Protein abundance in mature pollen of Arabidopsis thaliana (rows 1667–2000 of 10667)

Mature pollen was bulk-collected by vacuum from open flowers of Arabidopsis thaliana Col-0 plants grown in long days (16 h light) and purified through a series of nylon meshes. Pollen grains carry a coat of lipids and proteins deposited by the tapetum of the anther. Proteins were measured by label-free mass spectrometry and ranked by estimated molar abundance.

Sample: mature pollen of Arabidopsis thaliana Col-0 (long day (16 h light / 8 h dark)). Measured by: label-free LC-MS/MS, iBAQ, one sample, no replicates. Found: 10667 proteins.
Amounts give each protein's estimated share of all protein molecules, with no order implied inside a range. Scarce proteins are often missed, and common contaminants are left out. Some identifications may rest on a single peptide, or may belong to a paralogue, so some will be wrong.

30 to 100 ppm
Probable acyl-activating enzyme 17, peroxisomal (AAE17)
AP-1 complex subunit sigma-1 (AAP19-1)
ABC transporter D family member 1 (ABCD1)
ABC transporter F family member 3 (ABCF3)
Actin-depolymerizing factor 10 (ADF10)
Serine/threonine-protein kinase AGC1-5 (AGC1-5)
ADP-ribosylation factor GTPase-activating protein AGD1 (AGD1)
ADP-ribosylation factor GTPase-activating protein AGD12 (AGD12)
Probable ADP-ribosylation factor GTPase-activating protein AGD15 (AGD15)
ADP-ribosylation factor GTPase-activating protein AGD5 (AGD5)
ADP-ribosylation factor GTPase-activating protein AGD7 (AGD7)
ATPase 2, plasma membrane-type (AHA2)
ATPase 3, plasma membrane-type (AHA3)
Protein AIG2 C (AIG2C)
Agmatine deiminase (AIH)
Actin-interacting protein 1-2 (AIP1-2)
Bifunctional aspartokinase/homoserine dehydrogenase 1, chloroplastic (AKHSDH1)
Aldo-keto reductase family 4 member C11 (AKR4C11)
Potassium channel AKT6 (AKT6)
AP-2 complex subunit alpha-2 (ALPHAC-AD)
THO complex subunit 4B (ALY2)
Receptor-like protein kinase ANXUR1 (ANX1)
Glucose-1-phosphate adenylyltransferase large subunit 2, chloroplastic (APL2)
ATP sulfurylase 1, chloroplastic (APS1)
ATP sulfurylase 4, chloroplastic (APS4)
Adenine phosphoribosyltransferase 1, chloroplastic (APT1)
Arginase 1, mitochondrial (ARGAH1)
(thale cress) hypothetical protein (At1g05270)
Glycosyltransferase (At1g07850)
NAD-dependent epimerase/dehydratase domain-containing protein (At1g09490)
Pyridoxal phosphate homeostasis protein (At1g11930)
Transglycosylase (At1g16290)
AT1G24350 protein (At1g24350)
Ubiquitin-fold modifier-conjugating enzyme 1 (At1g27530)
50S ribosomal protein L34 (At1g29040)
Probable methyltransferase PMT24 (At1g29470)
Uncharacterized protein At1g36050 (At1g36050)
Probable eukaryotic translation initiation factor 5-1 (At1g36730)
AT1G42470
Plant/protein (DUF793) (At1g43630)
At1g47280 (At1g47280)
Cryptdin protein-like protein (At1g51915)
Transmembrane protein (At1g52343)
Ribulose-phosphate 3-epimerase (At1g63290)
Myosin heavy chain-like protein (At1g64320)
Glucan endo-1,3-beta-glucosidase 8 (At1g64760)
(thale cress) hypothetical protein (At1g66900)
Uncharacterized protein (At1g69250)
Lysine histidine transporter-like 5 (At1g71680)
Eukaryotic translation initiation factor 2A (At1g73180)
Probable choline kinase 2 (At1g74320)
Pathogenesis-related protein 5 (At1g75040)
Translation initiation factor IF-2 like protein (At1g76810)
AT1G78940
Coatomer subunit beta'-1 (At1g79990)
Expressed protein (At2g14835)
Uncharacterized protein At2g15730 (At2g15730)
DUF7798 domain-containing protein (At2g15860)
non-specific serine/threonine protein kinase (At2g19400)
Probable N-acetyl-gamma-glutamyl-phosphate reductase, chloroplastic (At2g19940)
Zinc finger CCCH domain-containing protein 21 (At2g20280)
Ypt/Rab-GAP domain of gyp1p superfamily protein (At2g20440)
Hydroxyproline-rich glycoprotein family protein (At2g22180)
RING-type E3 ubiquitin transferase (At2g24370)
Protein MEMO1 (At2g25280)
AFG1-like ATPase family protein (At2g25530)
PITH domain protein (DUF1000) (At2g25950)
Pathogenesis-related thaumatin superfamily protein (At2g28790)
AT2G30200
Plant invertase/pectin methylesterase inhibitor superfamily protein (At2g31432)
(thale cress) hypothetical protein (At2g31725)
(thale cress) hypothetical protein (At2g44310)
Uclacyanin-2 (At2g44790)
At2g46000 (At2g46000)
Splicing regulatory glutamine/lysine-rich-like protein (At3g01230)
Hydroxyproline-rich glycoprotein family protein (At3g03776)
Tryptophan--tRNA ligase, cytoplasmic (At3g04600)
AT3G07090 protein (At3g07090)
(thale cress) hypothetical protein (At3g07568)
Coatomer subunit zeta-2 (At3g09800)
AT3G11070
MD-2-related lipid recognition domain-containing protein / ML domain-containing protein (At3g11780)
At3g16760 (At3g16760)
Transducin family protein / WD-40 repeat family protein (At3g18860)
Malectin-like domain-containing protein (At3g19230)
Putative F-box protein At3g22650 (At3g22650)
non-specific serine/threonine protein kinase (At3g22750)
Metalloenzyme domain-containing protein (At3g30841)
AT3G44100
E3 UFM1-protein ligase 1 homolog (At3g46220)
Alpha/beta-Hydrolases superfamily protein (At3g47590)
Nascent polypeptide-associated complex subunit alpha-like protein 2 (At3g49470)
soluble epoxide hydrolase (At3g51000)
FG-GAP repeat-containing protein (At3g51050)
AT3G56430
Uncharacterized oxidoreductase At4g09670 (At4g09670)
AT4G10750
SPX domain-containing membrane protein At4g11810 (At4g11810)
AT4G17100
(thale cress) hypothetical protein (At4g17650)
Probable pre-mRNA-splicing factor ATP-dependent RNA helicase DEAH9 (At4g18465)
Uncharacterized protein At4g19880 (At4g19880)
AT4G23490 protein (At4g23490)
CHCH domain-containing protein (At4g23760)
Copia-like retroelement pol polyprotein (At4g26210)
Probable NAD(P)H dehydrogenase (quinone) FQR1-like 1 (At4g27270)
AT4G29520
Alkaline-phosphatase-like family protein (At4g29680)
GDSL esterase/lipase At4g30140 (At4g30140)
AT4g30600/F17I23_60 (At4g30600)
At4g34150 (At4g34150)
Phenylalanine--tRNA ligase alpha subunit, cytoplasmic (At4g39280)
Signal peptidase complex subunit 1 (At4g40042)
Uncharacterized protein At5g01010 (At5g01010)
Tautomerase/MIF superfamily protein (At5g01650)
(thale cress) hypothetical protein (At5g03460)
Signal recognition particle receptor subunit beta (At5g05670)
Probable protein phosphatase 2C 69 (At5g10740)
ER membrane protein complex subunit 4 (At5g10780)
Argininosuccinate lyase, chloroplastic (At5g10920)
Classical AGP protein (At5g11680)
Uncharacterized protein At5g14240 (At5g14240)
Uncharacterized protein At5g15610 (At5g15610)
Mitochondrial substrate carrier family protein (At5g15640)
AT5G16660
Glycosyl hydrolase superfamily protein (At5g17500)
Succinate--CoA ligase [ADP-forming] subunit alpha-2, mitochondrial (At5g23250)
Uncharacterized protein At5g23575 (At5g23575)
Peptidase S54 rhomboid domain-containing protein (At5g25640)
Mevalonate kinase (At5g27450)
Eukaryotic translation initiation factor 3 subunit J (At5g37475)
AT5G42000
AT5G42090
Endoplasmic reticulum transmembrane protein (At5g42570)
AT5G43960
Neprosin PEP catalytic domain-containing protein (At5g46200)
Non-lysosomal glucosylceramidase (At5g49900)
AT5G51260
ATPase, vacuolar ER assembly factor, Vma12 (At5g52980)
Trafficking protein particle complex subunit (At5g54750)
AT5g66420/K1F13_7 (At5g66420)
ATARFC1
Homeobox-leucine zipper protein ATHB-9 (ATHB-9)
Embryo-specific protein ATS3B (ATS3B)
BAG family molecular chaperone regulator 7 (BAG7)
Branched-chain-amino-acid aminotransferase 2, chloroplastic (BCAT2)
Beta-glucosidase 44 (BGLU44)
Vacuolar-sorting protein BRO1 (BRO1)
Cycloartenol synthase (CAS1)
Protein CASP (CASP)
Carotenoid 9,10(9',10')-cleavage dioxygenase 1 (CCD1)
Chloroplast envelope quinone oxidoreductase homolog (CEQORH)
Clathrin heavy chain 1 (CHC1)
ESCRT-related protein CHMP1A (CHMP1A)
3-hydroxyisobutyryl-CoA hydrolase 1 (CHY1)
Casein kinase II subunit alpha-2 (CKA2)
Casein kinase II subunit alpha-4, chloroplastic (CKA4)
Chaperone protein ClpB3, chloroplastic (CLPB3)
Probable calcium-binding protein CML21 (CML21)
Conserved oligomeric Golgi complex subunit 5 (COG5)
Cytochrome c oxidase copper chaperone 2 (COX17-2)
COP9 signalosome complex subunit 1 (CSN1)
COP9 signalosome complex subunit 5a (CSN5A)
COP9 signalosome complex subunit 7 (CSN7)
Cold shock protein 2 (CSP2)
Peptidyl-prolyl cis-trans isomerase CYP19-4 (CYP19-4)
Cytochrome B5 isoform D (CYTB5-D)
Delta(3,5)-Delta(2,4)-dienoyl-CoA isomerase, peroxisomal (DCI1)
Glycerol-3-phosphate dehydrogenase [NAD(+)] 1, chloroplastic (DHAPRD)
1,4-dihydroxy-2-naphthoyl-CoA thioesterase 1 (DHNAT1)
Developmentally-regulated G-protein 3 (DRG3)
Phragmoplastin DRP1E (DRP1E)
Phosphoacetylglucosamine mutase (DRT101)
Plastocyanin major isoform, chloroplastic (DRT112)
7-dehydrocholesterol reductase (DWF5)
Calcium-transporting ATPase 4, endoplasmic reticulum-type (ECA4)
Eukaryotic initiation factor 4A-III homolog (EIF4A3)
Glutathione reductase, chloroplastic (EMB2360)
Electron transfer flavoprotein subunit beta, mitochondrial (ETFB)
Stearoyl-[acyl-carrier-protein] 9-desaturase 7, chloroplastic (FAB2)
Oxaloacetate tautomerase FAHD1, mitochondrial (FAHD1)
Folylpolyglutamate synthase (FPGS1)
ATP-dependent zinc metalloprotease FTSH 4, mitochondrial (FTSH4)
UDP-glucuronate 4-epimerase 2 (GAE2)
UDP-glucuronate 4-epimerase 6 (GAE6)
AP-1 complex subunit gamma-1 (GAMMA-ADR)
Glyceraldehyde-3-phosphate dehydrogenase GAPB, chloroplastic (GAPB)
Golgin candidate 6 (GC6)
ATPase GET3A (GET3A)
Glutamine--fructose-6-phosphate aminotransferase [isomerizing] 1 (GFAT1)
UDP-N-acetylglucosamine diphosphorylase 1 (GLCNAC1PUT1)
Probable hydroxyacylglutathione hydrolase 2, chloroplastic (GLX2-4)
Glyoxylate/succinic semialdehyde reductase 1 (GLYR1)
(DL)-glycerol-3-phosphatase 2 (GPP2)
Glucose-6-phosphate/phosphate translocator 1, chloroplastic (GPT1)
14-3-3-like protein GF14 mu (GRF9)
Monothiol glutaredoxin-S17 (GRXS17)
Guanosine deaminase (GSDA)
Glutathione S-transferase F9 (GSTF9)
Glutathione S-transferase L3 (GSTL3)
Beta-hexosaminidase 3 (HEXO3)
Imidazole glycerol phosphate synthase hisHF, chloroplastic (HISN4)
Homocysteine S-methyltransferase 2 (HMT-2)
Hsp70-Hsp90 organizing protein 1 (HOP1)
Homoserine kinase (HSK)
Heat shock 70 kDa protein 2 (HSP70-2)
Importin subunit alpha-4 (IMPA4)
Type I inositol polyphosphate 5-phosphatase 13 (IP5P13)
Aromatic aminotransferase ISS1 (ISS1)
Isovaleryl-CoA dehydrogenase, mitochondrial (IVD)
Very-long-chain 3-oxoacyl-CoA reductase 1 (KCR1)
SNF1-related protein kinase catalytic subunit alpha KIN10 (KIN10)
Kinesin-like protein KIN-14G (KIN14G)
Long chain acyl-CoA synthetase 4 (LACS4)
GPI-anchored protein LLG2 (LLG2)
Lon protease homolog 1, mitochondrial (LON1)
1-acyl-sn-glycerol-3-phosphate acyltransferase 2 (LPAT2)
Lipid phosphate phosphatase gamma (LPPG)
Sm-like protein LSM2 (LSM2)
Sm-like protein LSM3B (LSM3B)
Sm-like protein LSM4 (LSM4)
Sm-like protein LSM5 (LSM5)
Sm-like protein LSM6A (LSM6A)
Non-specific lipid-transfer protein 13 (LTP13)
Methionine aminopeptidase 2B (MAP2B)
Multiprotein-bridging factor 1b (MBF1B)
Methylcrotonoyl-CoA carboxylase subunit alpha, mitochondrial (MCCA)
Methylcrotonoyl-CoA carboxylase beta chain, mitochondrial (MCCB)
Mitogen-activated protein kinase kinase 5 (MKK5)
Mannosyl-oligosaccharide 1,2-alpha-mannosidase MNS2 (MNS2)
Protein MANNAN SYNTHESIS-RELATED 2 (MSR2)
N-terminal acetyltransferase A complex catalytic subunit NAA10 (NAA10)
Nucleosome assembly protein 1;2 (NAP1;2)
Nucleosome assembly protein 1;4 (NAP1;4)
Nicotinate phosphoribosyltransferase 1 (NAPRT1)
Cytosolic Fe-S cluster assembly factor NBP35 (NBP35)
Sodium/calcium exchanger NCL (NCL)
Nudix hydrolase 2 (NUDT2)
Probable prolyl 4-hydroxylase 10 (P4H10)
Prolyl 4-hydroxylase 2 (P4H2)
Probable prolyl 4-hydroxylase 3 (P4H3)
Probable inactive purple acid phosphatase 24 (PAP24)
Serine/threonine-protein phosphatase 5 (PAPP5)
Proteasome subunit beta type-2-A (PBD1)
Defensin-like protein 2 (PDF2.2)
Peroxisomal membrane protein 11A (PEX11A)
ATP-dependent 6-phosphofructokinase 7 (PFK7)
Prohibitin-1, mitochondrial (PHB1)
Protein PHOX1 (PHOX1)
Phospholipase D beta 1 (PLDBETA1)
Putative pectinesterase/pectinesterase inhibitor 45 (PME45)
Photosynthetic NDH subunit of lumenal location 5, chloroplastic (PNSL5)
Serine/threonine-protein phosphatase 2A 65 kDa regulatory subunit A gamma isoform (PP2AA3)
Profilin-2 (PRF2)
Ribose-phosphate pyrophosphokinase 3, chloroplastic (PRS3)
Ribose-phosphate pyrophosphokinase 4 (PRS4)
Phosphatidylinositol 3,4,5-trisphosphate 3-phosphatase and protein-tyrosine-phosphatase PTEN2A (PTEN2A)
Transcription factor Pur-alpha 1 (PURA1)
Plant UBX domain-containing protein 10 (PUX10)
Beta-ureidopropionase (PYD3)
Polygalacturonase QRT3 (QRT3)
Probable pectin methyltransferase QUA3 (QUA3)
Ras-related protein RABA1c (RABA1C)
Ras-related protein RABA2d (RABA2D)
Ras-related protein RABA4d (RABA4D)
Ras-related protein RABB1b (RABB1B)
Ran-binding protein 1 homolog c (RANBP1C)
Putative respiratory burst oxidase homolog protein H (RBOHH)
Cysteine proteinase RD21A (RD21A)
Protein RER1A (RER1A)
Protein RETICULATA-RELATED 2, chloroplastic (RER2)
Ferredoxin--NADP reductase, root isozyme 1, chloroplastic (RFNR1)
DEAD-box ATP-dependent RNA helicase 37 (RH37)
DEAD-box ATP-dependent RNA helicase 38 (RH38)
DEAD-box ATP-dependent RNA helicase 52 (RH52)
CRIB domain-containing protein RIC3 (RIC3)
Rop guanine nucleotide exchange factor 12 (ROPGEF12)
Rop guanine nucleotide exchange factor 9 (ROPGEF9)
Large ribosomal subunit protein uL13w (RPL13AD)
Large ribosomal subunit protein eL34z (RPL34A)
Large ribosomal subunit protein uL30w (RPL7D)
Large ribosomal subunit protein P1w (RPP1A)
Small ribosomal subunit protein uS14z/uS14y/uS14x (RPS29A)
Subtilisin-like protease SBT5.4 (SBT5.4)
Secretory carrier-associated membrane protein 2 (SCAMP2)
SEC61G2
Exocyst complex component SEC8 (SEC8)
Probable arabinose 5-phosphate isomerase (SETH3)
Protein SGT1 homolog B (SGT1B)
Serine hydroxymethyltransferase 3, chloroplastic (SHM3)
Protein SUPPRESSOR OF K(+) TRANSPORT GROWTH DEFECT 1 (SKD1)
SKP1-like protein 1A (SKP1A)
Small nuclear ribonucleoprotein SmD3b (SMD3B)
Spermidine synthase 2 (SPDSYN2)
S-protein homolog 21 (SPH21)
Squamosa promoter-binding-like protein 4 (SPL4)
Serine/arginine-rich-splicing factor SR34 (SR34)
Protein SRC2 homolog (SRC2)
Signal recognition particle 9 kDa protein (SRP9)
Dolichyl-diphosphooligosaccharide--protein glycosyltransferase subunit STT3B (STT3B)
Serine/threonine-protein kinase STY17 (STY17)
Syntaxin-125 (SYP125)
Syntaxin-132 (SYP132)
Syntaxin-72 (SYP72)
Protein trichome birefringence-like 16 (TBL16)
Tetraspanin-15 (TET15)
Eukaryotic translation initiation factor 3 subunit D (TIF3D1)
Mitochondrial import inner membrane translocase subunit TIM44-2 (TIM44-2)
Transmembrane 9 superfamily member 4 (TMN4)
Transmembrane 9 superfamily member 6 (TMN6)
Protein TOC75-3, chloroplastic (TOC75-3)
Serine/threonine-protein phosphatase PP1 isozyme 2 (TOPP2)
Thioredoxin H2 (TRX2)
Thioredoxin H9 (TRX9)
Thioredoxin M2, chloroplastic (TRXM2)
Tubulin beta-6 chain (TUBB6)
Bifunctional UDP-glucose 4-epimerase and UDP-xylose 4-epimerase 1 (UGE1)
UDP-glucose:glycoprotein glucosyltransferase (UGGT)
Uridine kinase-like protein 3 (UKL3)
Uridine kinase-like protein 5 (UKL5)
Protein VAC14 homolog (VAC14)
Vesicle-associated membrane protein 725 (VAMP725)
Enhancer of mRNA-decapping protein 4 (VCS)
V-type proton ATPase subunit a1 (VHA-a1)
V-type proton ATPase subunit c''1 (VHA-c''1)
Vacuolar protein sorting-associated protein 26B (VPS26B)
Vacuolar protein sorting-associated protein 51 homolog (VPS51)
Protein WVD2-like 5 (WDL5)
WD repeat-containing protein 55 (WDR55)
Protein WEAK CHLOROPLAST MOVEMENT UNDER BLUE LIGHT-like 1 (WEL1)
WPP domain-containing protein 1 (WPP1)
Myosin-16 (XI-J)
RNA-binding protein Y14 (Y14)
Probable metal-nicotianamine transporter YSL7 (YSL7)